Gln-Ser

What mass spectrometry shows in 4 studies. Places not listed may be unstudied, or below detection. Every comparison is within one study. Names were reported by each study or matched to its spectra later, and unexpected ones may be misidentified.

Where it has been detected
• liver (Mus musculus) — 2 studies
• feces (Homo sapiens) — 1 study
• intestinal contents (Mus musculus) — 1 study